TG 18:2_38:6

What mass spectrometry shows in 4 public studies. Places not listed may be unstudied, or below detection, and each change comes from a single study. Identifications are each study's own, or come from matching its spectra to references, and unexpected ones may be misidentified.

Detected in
blood serum (Homo sapiens) [1 study]
blood plasma (Homo sapiens) [1 study]
breast cancer cell lines (Homo sapiens) [1 study]

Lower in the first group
upper jaw bone around the first molar extraction site of 10-week-old mice; lymphatic endothelial cell ablation (Lyve1-DTA) vs Lyve1-tdTomato control, both after tooth extraction: 2-fold (n=6)